# Metabolite levels in sugarbeet (Beta vulgaris) taproots at harvest and after storage at 5 °C or 12 °C

Taproots of greenhouse-grown sugarbeet were sampled at harvest or after 12, 40 or 120 days in humid growth chambers held at 5 °C or 12 °C. Each temperature was run in its own chamber. 5 °C is favourable for storing beet and 12 °C is unfavourable. In storage the root stops importing sugar and respires its stored sucrose, which costs sugar yield.

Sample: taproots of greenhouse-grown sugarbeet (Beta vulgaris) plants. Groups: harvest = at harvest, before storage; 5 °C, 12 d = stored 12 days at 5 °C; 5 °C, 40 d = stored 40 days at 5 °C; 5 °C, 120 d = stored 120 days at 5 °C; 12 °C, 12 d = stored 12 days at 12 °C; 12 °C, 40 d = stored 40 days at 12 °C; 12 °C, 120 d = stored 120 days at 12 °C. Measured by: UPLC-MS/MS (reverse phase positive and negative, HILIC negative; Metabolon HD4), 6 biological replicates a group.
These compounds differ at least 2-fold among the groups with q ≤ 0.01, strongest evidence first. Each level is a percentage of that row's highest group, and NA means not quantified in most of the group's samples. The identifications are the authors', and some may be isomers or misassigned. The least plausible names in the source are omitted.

metabolite,harvest,"5 °C, 12 d","5 °C, 40 d","5 °C, 120 d","12 °C, 12 d","12 °C, 40 d","12 °C, 120 d"
Xylose,7,6,15,54,7,51,100
Fructose,2,3,3,7,3,7,100
Phosphocholine,100,75,34,16,67,14,8
N-Acetylglucosamine or N-Acetylgalactosamine,9,10,20,52,15,52,100
Ribonic acid,4,9,7,36,15,15,100
"2,3-Dihydroxybutyric acid",14,5,16,20,12,24,100
Glycerophosphoglycerol,100,85,50,19,81,35,16
Ornithine,8,20,43,100,32,39,45
Arginine,17,17,49,100,32,62,99
Raffinose,13,28,100,56,24,24,10
S-Methylmethionine,21,31,52,80,41,75,100
Mannose,22,25,33,53,31,52,100
Glycerophosphoinositol (tentative),100,81,65,24,75,49,27
Erythronic acid (tentative),22,24,18,48,20,25,100
Spermine,100,71,53,46,80,14,22
myo-Inositol,57,29,46,100,27,70,87
gamma-Glu-Phe,33,16,27,44,14,51,100
Proline,25,31,39,100,34,55,80
N-Acetylglutamine,21,33,40,100,32,49,98
Glucose,24,19,24,35,22,32,100
Ribitol,24,21,30,79,30,59,100
Phenylalanine,40,21,44,54,42,88,100
1-Methyladenosine,21,19,41,44,38,100,47
Adenosine 2'-phosphate,26,33,21,100,24,12,32
N-Acetylalanine,36,41,56,37,48,100,25
S-Adenosylmethionine,82,100,60,47,46,28,25
FA 18:3,23,54,75,100,34,18,37
NMN,100,79,54,60,69,42,34
Linoleic acid,17,32,42,100,21,13,41
Linoleoyl ethanolamide,21,22,52,100,9,12,34
N-Acetylglucosamine 1-phosphate,16,56,91,100,84,71,30
PG 16:0_18:2,49,54,100,87,57,28,32
Pseudouridine,55,20,34,32,59,100,29
SQMG 18:2 (tentative),11,28,35,100,25,13,59
2'-GMP (tentative),16,68,23,100,28,9,30
LPE 18:1,36,56,66,100,25,14,32
Dehydrophytosphingosine (tentative),72,100,87,46,54,49,29
Arabinose,35,36,91,69,47,98,100
DG 18:1_18:2,57,100,90,97,58,36,38
2'-UMP (tentative),21,25,31,100,22,14,42
Gluconic acid,49,21,13,47,22,49,100
3-Phosphoglyceric acid,60,36,12,86,35,100,91
PE 18:2_18:2 (tentative),36,54,100,91,44,39,33
Fructoselysine,25,50,43,89,40,73,100
5'-Methylthioadenosine,84,100,64,59,51,37,47
Glucose 6-phosphate,66,100,83,47,79,50,33
Glycerol 3-phosphate,90,100,72,43,79,64,31
DG 18:2_18:3 (tentative),97,100,100,90,73,51,39
PE 18:1_18:2 (tentative),44,64,90,100,54,36,41
Orotic acid,25,48,37,68,36,30,100
gamma-Glu-Ser,24,30,49,70,34,55,100
PC 18:1_18:2 (tentative),51,60,100,86,68,30,32
Phytic acid,54,36,23,100,34,27,15
"N6,N6,N6-Trimethyllysine",46,47,58,79,54,86,100
MGDG 18:3_18:3 (tentative),68,79,100,32,52,26,29
PE 16:0_18:2,48,60,100,99,47,42,44
PA 18:2_18:3 (tentative),100,89,98,83,94,55,43
Mannitol or Sorbitol,45,55,62,92,50,75,100
PC 18:2_18:3 (tentative),58,71,100,56,59,36,29
PE 16:0_18:1,57,66,74,100,57,33,45
Lysine,100,63,68,60,92,87,32
UDP-galactose,100,63,43,35,75,37,20
gamma-Glu-Glu,35,48,42,100,40,65,88
PE 18:1_18:1,39,61,62,100,50,28,27
MG 16:0,35,66,61,100,36,26,51
Carotene diol,43,38,65,100,44,52,52
Stachydrine,45,45,50,83,33,52,100
2'-CMP or 3'-CMP,40,36,49,100,44,57,59
CMP,83,100,59,41,64,44,29
Phytosphingosine,78,100,75,43,69,51,45
Arabonic acid or Xylonic acid,35,49,68,100,47,83,91
DG 18:2_18:2 (tentative),78,93,88,100,64,52,45
"9,10-DiHOME",46,53,49,100,50,25,29
Arabitol or Xylitol,49,47,48,72,40,74,100
PC 16:0_18:3 (tentative),61,63,100,64,62,43,29
DG 16:0_18:3 (tentative),83,81,100,80,79,50,31
"12,13-DiHOME",66,74,68,100,66,34,33
gamma-Glu-His,25,25,44,73,36,64,100
Betaine aldehyde,41,55,48,89,35,78,100
LPE 16:0,65,80,84,100,38,33,49
6-Oxopiperidine-2-carboxylic acid,40,48,50,36,38,76,100
gamma-Glu-Thr,34,45,55,87,50,81,100
Glutamic acid,78,100,69,43,77,60,71
DGDG 16:0_18:2 (tentative),82,61,68,32,66,96,100
Ferulic acid,34,37,51,88,42,100,79
2-Hydroxynervonic acid (tentative),64,100,59,49,51,44,38
PA 16:0_18:3 (tentative),82,79,100,83,86,58,48
Glutaric acid,89,77,100,37,54,52,41
Histidine,47,44,56,77,53,68,100
gamma-Glu-Leu,39,52,51,90,41,78,100
PC 16:0_18:1,78,75,100,91,88,41,51
LPE 18:2 (tentative),69,76,70,100,39,41,49
Pyridoxine,90,86,90,60,97,100,47
2-Hydroxybehenic acid,57,97,100,82,48,43,93
Adenine,96,72,100,89,67,61,40
Phosphoethanolamine,100,56,55,72,72,68,49
Nicotinic acid riboside,99,90,87,72,85,100,44
Salicylic acid,100,56,48,50,63,49,49

Free fructose and glucose peak in roots kept 120 days at 12 °C, which fits breakdown of stored sucrose at the warmer temperature; xylose also peaks there. Phosphocholine, glycerophosphoglycerol and glycerophosphoinositol are highest at harvest and fall steadily with time in storage. Raffinose peaks after 40 days at 5 °C.